**Plasma metabolites of allogeneic stem cell transplant recipients without graft-versus-host disease versus their healthy sibling donors (Homo sapiens)**

EDTA plasma from adults about 90 days after allogeneic hematopoietic stem cell transplantation, who never developed acute graft-versus-host disease, was compared with plasma from healthy HLA-identical sibling donors. Donors were sampled at a medical visit before stem cell collection. Metabolites were surveyed by untargeted liquid chromatography–tandem mass spectrometry. Recipients had undergone conditioning chemotherapy and were receiving antibiotics and other drugs.

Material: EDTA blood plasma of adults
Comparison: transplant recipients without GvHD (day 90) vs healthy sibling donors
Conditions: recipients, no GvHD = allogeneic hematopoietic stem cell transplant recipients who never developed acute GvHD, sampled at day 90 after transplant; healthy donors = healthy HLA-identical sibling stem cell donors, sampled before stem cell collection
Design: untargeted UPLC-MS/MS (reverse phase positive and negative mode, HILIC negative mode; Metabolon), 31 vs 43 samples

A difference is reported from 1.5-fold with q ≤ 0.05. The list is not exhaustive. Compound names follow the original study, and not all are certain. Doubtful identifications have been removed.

Of 666 compounds compared, 40 were higher and 35 lower in “recipients, no GvHD” than in “healthy donors”.

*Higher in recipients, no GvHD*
{"metabolite": "Cysteine-glutathione disulfide", "fold": "25-fold", "consistent replicates": "26/27"}
{"metabolite": "Tetradecanedioic acid", "fold": "4.7-fold", "consistent replicates": "14/18"}
{"metabolite": "Glycocholic acid", "fold": "4-fold", "consistent replicates": "26/30"}
{"metabolite": "Guanidoacetic acid", "fold": "2.7-fold", "consistent replicates": "22/31"}
{"metabolite": "Glycochenodeoxycholic acid sulfate", "fold": "2.6-fold", "consistent replicates": "23/27"}
{"metabolite": "2-Aminophenol sulfate", "fold": "2.6-fold", "consistent replicates": "26/29"}
{"metabolite": "N6,N6,N6-Trimethyllysine", "fold": "2.3-fold", "consistent replicates": "30/31"}
{"metabolite": "Glycohyocholic acid", "fold": "2.2-fold", "consistent replicates": "13/16"}
{"metabolite": "Sulfamethoxazole", "fold": "2.1-fold", "consistent replicates": "24/29"}
{"metabolite": "Proline", "fold": "2.1-fold", "consistent replicates": "31/31"}
{"metabolite": "Catechol sulfate", "fold": "2.1-fold", "consistent replicates": "13/16"}
{"metabolite": "2-Hydroxypalmitic acid", "fold": "2-fold", "consistent replicates": "27/31"}
{"metabolite": "Ursodeoxycholic acid sulfate", "fold": "2-fold", "consistent replicates": "18/25"}
{"metabolite": "5alpha-Androstane-3alpha,17beta-diol disulfate", "fold": "1.9-fold", "consistent replicates": "10/12"}
{"metabolite": "DG 18:2_18:2", "fold": "1.9-fold", "consistent replicates": "25/31"}
{"metabolite": "Methionine sulfoxide", "fold": "1.8-fold", "consistent replicates": "30/31"}
{"metabolite": "DG 30:1", "fold": "1.8-fold", "consistent replicates": "20/26"}
{"metabolite": "Cytidine", "fold": "1.7-fold", "consistent replicates": "25/31"}
{"metabolite": "LPI 16:0", "fold": "1.7-fold", "consistent replicates": "21/28"}
{"metabolite": "N-Methylproline", "fold": "1.7-fold", "consistent replicates": "24/31"}
{"metabolite": "Heptadecanoic acid", "fold": "1.7-fold", "consistent replicates": "28/31"}
{"metabolite": "N-Acetylserine", "fold": "1.7-fold", "consistent replicates": "29/31"}
{"metabolite": "5-Methyluridine", "fold": "1.7-fold", "consistent replicates": "29/31"}
{"metabolite": "Tryptophan", "fold": "1.7-fold", "consistent replicates": "25/31"}
{"metabolite": "LPI 18:1", "fold": "1.7-fold", "consistent replicates": "21/27"}
{"metabolite": "DG 18:1_18:3", "fold": "1.7-fold", "consistent replicates": "26/31"}
{"metabolite": "Glutamic acid", "fold": "1.6-fold", "consistent replicates": "29/31"}
{"metabolite": "N-Acetylaspartic acid", "fold": "1.6-fold", "consistent replicates": "25/31"}
{"metabolite": "DG 34:3", "fold": "1.6-fold", "consistent replicates": "23/31"}
{"metabolite": "N2,N2-Dimethylguanosine", "fold": "1.6-fold", "consistent replicates": "27/31"}
{"metabolite": "PC 16:1_18:2", "fold": "1.5-fold", "consistent replicates": "27/31"}
{"metabolite": "CAR 18:1", "fold": "1.5-fold", "consistent replicates": "28/31"}
{"metabolite": "PC 18:2_20:4", "fold": "1.5-fold", "consistent replicates": "20/26"}
{"metabolite": "N-Acetyl-3-methylhistidine", "fold": "1.5-fold", "consistent replicates": "23/30"}
{"metabolite": "5'-Methylthioadenosine", "fold": "1.5-fold", "consistent replicates": "29/31"}
{"metabolite": "FA 20:2", "fold": "1.5-fold", "consistent replicates": "25/31"}
{"metabolite": "DG 14:0_18:1 or DG 16:0_16:1", "fold": "1.5-fold", "consistent replicates": "23/31"}
{"metabolite": "Lauric acid", "fold": "1.5-fold", "consistent replicates": "28/31"}
{"metabolite": "DG 18:2_22:6", "fold": "1.5-fold", "consistent replicates": "22/31"}
{"metabolite": "Inosine", "fold": "1.5-fold", "consistent replicates": "7/9"}

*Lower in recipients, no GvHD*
{"metabolite": "Oxindole", "fold": "3.8-fold", "consistent replicates": "18/24"}
{"metabolite": "Histidine", "fold": "3.5-fold", "consistent replicates": "26/31"}
{"metabolite": "Cholest-4-en-3-one", "fold": "3.5-fold", "consistent replicates": "27/31"}
{"metabolite": "Equol glucuronide", "fold": "3-fold", "consistent replicates": "24/30"}
{"metabolite": "Deoxycarnitine", "fold": "2.9-fold", "consistent replicates": "28/31"}
{"metabolite": "Sitagliptin", "fold": "2.8-fold", "consistent replicates": "8/11"}
{"metabolite": "Dexpanthenol", "fold": "2.5-fold", "consistent replicates": "28/31"}
{"metabolite": "Pregnanediol 3-O-glucuronide", "fold": "2.4-fold", "consistent replicates": "26/31"}
{"metabolite": "3-Hydroxybutyric acid", "fold": "2.3-fold", "consistent replicates": "28/31"}
{"metabolite": "gamma-CEHC glucuronide", "fold": "2.2-fold", "consistent replicates": "23/29"}
{"metabolite": "5alpha-Pregnan-3beta,20beta-diol monosulfate", "fold": "2.2-fold", "consistent replicates": "15/19"}
{"metabolite": "Arabinose", "fold": "2.2-fold", "consistent replicates": "23/31"}
{"metabolite": "Cys-Gly", "fold": "2.2-fold", "consistent replicates": "20/27"}
{"metabolite": "Pristanic acid", "fold": "2.1-fold", "consistent replicates": "25/30"}
{"metabolite": "3-Phosphoglyceric acid", "fold": "1.9-fold", "consistent replicates": "12/13"}
{"metabolite": "CAR 4:0", "fold": "1.9-fold", "consistent replicates": "24/31"}
{"metabolite": "Adipic acid", "fold": "1.9-fold", "consistent replicates": "25/27"}
{"metabolite": "Taurochenodeoxycholic acid", "fold": "1.8-fold", "consistent replicates": "30/31"}
{"metabolite": "Biliverdin", "fold": "1.8-fold", "consistent replicates": "25/31"}
{"metabolite": "4-Androstene-3beta,17beta-diol disulfate", "fold": "1.8-fold", "consistent replicates": "23/28"}
{"metabolite": "Paroxetine", "fold": "1.7-fold", "consistent replicates": "21/30"}
{"metabolite": "Homocitrulline", "fold": "1.6-fold", "consistent replicates": "26/31"}
{"metabolite": "PC 18:0_18:2", "fold": "1.6-fold", "consistent replicates": "10/12"}
{"metabolite": "7-Methylguanine", "fold": "1.6-fold", "consistent replicates": "29/31"}
{"metabolite": "LPC 18:0", "fold": "1.6-fold", "consistent replicates": "26/31"}
{"metabolite": "Threonine", "fold": "1.6-fold", "consistent replicates": "23/31"}
{"metabolite": "2-Hydroxy-3-methylbutyric acid", "fold": "1.6-fold", "consistent replicates": "27/30"}
{"metabolite": "Ursodeoxycholic acid", "fold": "1.6-fold", "consistent replicates": "26/31"}
{"metabolite": "Phytanic acid", "fold": "1.5-fold", "consistent replicates": "28/31"}
{"metabolite": "Isovalerylglycine", "fold": "1.5-fold", "consistent replicates": "22/31"}
{"metabolite": "Piperine", "fold": "1.5-fold", "consistent replicates": "25/31"}
{"metabolite": "2-Oxobutanoic acid", "fold": "1.5-fold", "consistent replicates": "26/31"}
{"metabolite": "12,13-DiHOME", "fold": "1.5-fold", "consistent replicates": "24/31"}
{"metabolite": "13-HODE or 9-HODE", "fold": "1.5-fold", "consistent replicates": "28/30"}
{"metabolite": "Lanthionine", "fold": "1.5-fold", "consistent replicates": "30/31"}

Glycine-conjugated and sulfated bile acids are higher in recipients, among them glycocholic, glycohyocholic, glycochenodeoxycholic acid sulfate and ursodeoxycholic acid sulfate. Sulfamethoxazole, an antibiotic used for prophylaxis after transplant, is also higher. Recipients and donors differ in disease history, treatment and diet, so the list reflects the whole post-transplant state and not any single factor.